Metabolites of bumblebee (Bombus terrestris) worker haemolymph, positive-mode LC-MS

Haemolymph was drawn from an incision at the base of the head of adult Bombus terrestris workers fed pollen and plain sucrose solution for nine days. Each sample combined 11–14 bees from one colony. Untargeted reverse-phase LC-MS/MS was run in positive ion mode.

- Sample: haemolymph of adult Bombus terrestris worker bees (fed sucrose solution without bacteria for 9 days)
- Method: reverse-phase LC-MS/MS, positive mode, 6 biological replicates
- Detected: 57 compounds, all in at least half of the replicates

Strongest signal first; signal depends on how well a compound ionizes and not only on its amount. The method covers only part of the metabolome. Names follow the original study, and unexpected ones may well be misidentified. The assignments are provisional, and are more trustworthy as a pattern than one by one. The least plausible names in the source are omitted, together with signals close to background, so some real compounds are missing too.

- Proline
- Phosphocholine
- Tryptophan
- Methionine
- Valine
- MG 18:1
- Kynurenine
- Alanine
- Spermidine
- Pantothenic acid
- Maltose
- Choline
- DOPA
- Glutamic acid
- Threonine
- Putrescine
- Adenosine
- 2-Oxoglutaric acid
- Inosine
- Lactic acid
- Kynurenic acid
- Leu-Pro
- MG 16:0
- 5'-Methylthioadenosine
- Phosphoethanolamine
- Lysine
- Phosphoenolpyruvic acid
- Nicotinic acid
- Carnitine
- N-Acetyldopamine
- Malic acid
- 3-Hydroxybutyric acid
- Ala-Tyr
- Glutathione disulfide
- Serine
- Glycerol
- IMP
- Acetylcholine
- Glucose 1-phosphate
- Riboflavin
- Xanthine
- Octopamine
- Pyruvic acid
- Cystathionine
- CAR 18:1
- Pyridoxal
- CAR 2:0
- NAD+
- Gly-Leu
- Xanthurenic acid
- 1-Methylguanosine
- Pyridoxal 5'-phosphate
- CAR 16:0
- Glucosamine
- Gly-Tyr
- 1-Methyladenosine
- PC 18:1_18:1

Proline, an important flight fuel in bees, is the dominant signal. It is followed by phosphocholine, tryptophan, methionine and valine. Kynurenine and kynurenic acid show tryptophan breakdown through the kynurenine pathway, and the biogenic amine octopamine is detected at low level.